Phe-Pro

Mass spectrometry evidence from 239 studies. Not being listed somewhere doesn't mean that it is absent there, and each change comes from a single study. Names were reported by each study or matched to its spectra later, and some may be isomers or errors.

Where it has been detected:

  feces (Mus musculus) [41 studies]
  feces (Homo sapiens) [21 studies]
  liver (Mus musculus) [10 studies]
  cecal contents (Mus musculus) [9 studies]
  colon contents (Mus musculus) [8 studies]
  blood serum (Mus musculus) [7 studies]
  rumen fluid (Bos taurus) [6 studies]
  blood serum (Homo sapiens) [6 studies]
  cecal contents (Gallus gallus) [4 studies]
  urine (Homo sapiens) [4 studies]
  colon (Mus musculus) [3 studies]
  leaf (Arabidopsis thaliana) [2 studies]
  feces (Bos taurus) [2 studies]
  rectal contents (Bos taurus) [2 studies]
  intestinal contents (Cyprinus carpio) [2 studies]
  blood plasma (Homo sapiens) [2 studies]
  saliva (Homo sapiens) [2 studies]
  blood plasma (Mus musculus) [2 studies]
  intestinal contents (Mus musculus) [2 studies]
  liver (Oncorhynchus mykiss) [2 studies]
  liver (Rattus norvegicus) [2 studies]
  cultured cells (Staphylococcus aureus) [2 studies]
  feces (Sus scrofa) [2 studies]
  colon contents (Sus scrofa) [2 studies]
  coral fragment (Acropora digitifera) [1 study]
  intestinal contents (Acrossocheilus fasciatus) [1 study]
  cultured cells (Alexandrium pacificum) [1 study]
  jejunal contents (Anas platyrhynchos) [1 study]
  hindgut (Apis mellifera) [1 study]
  abdomen (Apis mellifera) [1 study]
  hemolymph (Apis mellifera) [1 study]
  leaf (Arabidopsis thaliana with Botrytis cinerea) [1 study]
  whole plant (Arabidopsis thaliana) [1 study]
  leaf (Arabidopsis thaliana with Pseudomonas syringae) [1 study]
  polyp (Aurelia coerulea) [1 study]
  polyp (Aurelia coerulea with Bacillus paramycoides) [1 study]
  leaf (Avena sativa) [1 study]
  coelomic fluid (Azumapecten farreri) [1 study]
  cultured cells (Bacteria) [1 study]
  whole larva (Bombyx mori) [1 study]
  rumen fluid (Bos grunniens) [1 study]
  jejunum (Bos grunniens) [1 study]
  jejunum (Bos grunniens with Escherichia coli) [1 study]
  jejunum (Bos grunniens with Escherichia coli with Pediococcus pentosaceus) [1 study]
  jejunal contents (Bos taurus) [1 study]
  ovary (Canis lupus familiaris) [1 study]
  rectal contents (Capra hircus) [1 study]
  rumen fluid (Capra hircus) [1 study]
  uterus (Capra hircus) [1 study]
  feces (Cervus elaphus) [1 study]
  leaf (Chimonobambusa quadrangularis) [1 study]
  cultured cells (Chlorella sp.) [1 study]
  hindgut (Cyprinus carpio) [1 study]
  hindgut (Cyprinus carpio with Aeromonas hydrophila) [1 study]
  mycelium (Cytospora chrysosperma) [1 study]
  cultured cells (Escherichia coli) [1 study]
  breast muscle (Gallus gallus) [1 study]
  leaf (Ginkgo biloba) [1 study]
  mycelium (Glomerella cingulata) [1 study]
  cultured cells (Hannaella zeae) [1 study]
  colorectal tumor (Homo sapiens) [1 study]
  bronchoalveolar lavage fluid (Homo sapiens with Mycoplasma pneumoniae) [1 study]
  vagina (Homo sapiens) [1 study]
  HCT116 cells (Homo sapiens) [1 study]
  HEK293 cells (Homo sapiens) [1 study]
  stomach (Homo sapiens) [1 study]
  diabetic foot ulcer (Homo sapiens with Staphylococcus aureus) [1 study]
  adipose tissue (Homo sapiens) [1 study]
  skin fibroblasts (Homo sapiens) [1 study]
  gastric cancer cell lines (Homo sapiens) [1 study]
  activated T cells (Homo sapiens) [1 study]
  colorectum (Homo sapiens) [1 study]
  shoot (Lavandula angustifolia) [1 study]
  intestinal contents (Micropterus salmoides) [1 study]
  chondrocytes (Mus musculus) [1 study]
  duodenal contents (Mus musculus) [1 study]
  jejunal contents (Mus musculus) [1 study]
  ileal contents (Mus musculus) [1 study]
  feces (Mus musculus with Romboutsia ilealis) [1 study]
  feces (Mus musculus with Rhizopus microsporus) [1 study]
  jejunum (Mus musculus) [1 study]
  tumor-associated macrophages (Mus musculus) [1 study]
  feces (Mus musculus with Limosilactobacillus fermentum) [1 study]
  skeletal muscle (Mus musculus) [1 study]
  feces (Mus musculus with Saccharomyces boulardii) [1 study]
  intestine (Mus musculus) [1 study]
  colonic contents (Mus musculus) [1 study]
  gut contents (Mus musculus) [1 study]
  intestinal contents (Mus musculus with Escherichia coli) [1 study]
  stomach (Mus musculus) [1 study]
  heart (Mus musculus) [1 study]
  articular cartilage (Mus musculus) [1 study]
  cultured cells (Nostoc sp.) [1 study]
  seedling shoot (Oryza sativa) [1 study]
  colonic contents (Ovis aries) [1 study]
  feces (Ovis aries) [1 study]
  rumen contents (Ovis aries) [1 study]
  longissimus dorsi muscle (Ovis aries) [1 study]
  feces (Panthera tigris altaica) [1 study]
  pod (Phaseolus vulgaris) [1 study]
  flower (Piper sarmentosum) [1 study]
  fruit (Piper sarmentosum) [1 study]
  root (Piper sarmentosum) [1 study]
  stem (Piper sarmentosum) [1 study]
  cultured cells (Pseudomonas protegens) [1 study]
  cultured cells (Pseudomonas umsongensis) [1 study]
  cecal contents (Rattus norvegicus) [1 study]
  feces (Rattus norvegicus) [1 study]
  colon (Rattus norvegicus) [1 study]
  esophagus (Rattus norvegicus) [1 study]
  midgut (Sesamia inferens) [1 study]
  intestinal contents (Siniperca chuatsi) [1 study]
  root (Sorghum bicolor) [1 study]
  cultured cells (Streptomyces ambofaciens) [1 study]
  cultured cells (Streptomyces clavuligerus) [1 study]
  cultured cells (Streptomyces coelicolor) [1 study]
  cervix (Sus scrofa) [1 study]
  jejunum (Sus scrofa) [1 study]
  placenta (Sus scrofa) [1 study]
  pupa (Telenomus remus) [1 study]
  feces (Trachemys scripta elegans) [1 study]
  fruiting body (Tremella fuciformis) [1 study]
  mycelium (Verticillium dahliae) [1 study]
  pasture forage (microbial community) [1 study]
  compost (microbial community) [1 study]
  enrichment culture (microbial community) [1 study]
  anammox biofilm (microbial community) [1 study]
  rhizosphere soil (microbial community with Solanum lycopersicum) [1 study]
  rhizosphere soil (microbial community with Solanum lycopersicum with Ralstonia solanacearum) [1 study]
  compost (microbial community with Agaricus bisporus) [1 study]

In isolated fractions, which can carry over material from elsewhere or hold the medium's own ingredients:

  cultured cells, culture medium (Akkermansia muciniphila) [1 study]
  cultured cells, culture medium (Aspergillus fumigatus) [1 study]
  cultured cells, extracellular vesicles (Bacillus subtilis) [1 study]
  cultured cells, culture medium (Bacillus subtilis) [1 study]
  cultured cells, culture medium (Bifidobacterium animalis) [1 study]
  flower, culture medium (Dendrobium officinale) [1 study]
  cultured cells, culture medium (Enterococcus faecium) [1 study]
  leaf, nanovesicles (Eruca vesicaria subsp. sativa) [1 study]
  cultured cells, culture medium (Lacticaseibacillus rhamnosus) [1 study]
  cultured cells, culture medium (Limosilactobacillus fermentum) [1 study]
  cultured cells, culture medium (Myxococcus xanthus) [1 study]
  cultured cells, culture medium (Rhizopus microsporus) [1 study]
  cultured cells, culture medium (Saccharomyces cerevisiae) [1 study]
  cultured cells, extracellular vesicles (Shewanella oneidensis) [1 study]
  cultured cells, culture medium (Streptomyces sp. HU2014) [1 study]
  cultured cells, culture medium (Weissella confusa) [1 study]
  synthetic bacterial community culture, culture medium (microbial community) [1 study]
  gut microbiome culture, culture medium (microbial community) [1 study]

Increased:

  co-culture with Lactobacillus crispatus vs Gardnerella vaginalis alone, in culture supernatants of vaginal bacteria: 4.8-fold (n=3)
  citZ deletion vs none, both in citB transposon mutant, in Staphylococcus aureus Newman cells grown 12 h in TSB: 2.3-fold (n=6)
  ccpE deletion vs none, both in citB transposon mutant, in Staphylococcus aureus Newman cells grown 12 h in TSB: 1.7-fold (n=6)
  DSS-induced colitis vs control, in feces of C57BL/6J mice: 2.7-fold (n=5)
  Ralstonia solanacearum inoculated vs uninoculated, both at 25 °C, in rhizosphere soil of tomato (Solanum lycopersicum) plants: 3.1-fold (n=6)
  Ralstonia solanacearum inoculated vs uninoculated, both at 35 °C, in rhizosphere soil of tomato (Solanum lycopersicum) plants: 6.4-fold (n=6)
  35 °C vs 25 °C, both inoculated with Ralstonia solanacearum, in rhizosphere soil of tomato (Solanum lycopersicum) plants: 2.8-fold (n=6)

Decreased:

  after vs before S. cerevisiae F23 cultivation in Weissella-conditioned medium, in culture supernatant of Saccharomyces cerevisiae F23 vs culture supernatant of Weissella confusa AR1038 grown in YPDM, filter-sterilized: 5.4-fold (n=3)
  azithromycin exposure vs no antibiotic, in feces of male C57BL/6J mice: 3.8-fold (n=10)
  cefaclor exposure vs no antibiotic, in feces of male C57BL/6J mice: 1.9-fold (n=10)
  functional constipation vs healthy, in feces of adults: 1.9-fold (n=21)
  chronic kidney disease vs healthy, in human urine: 3.5-fold (n=9)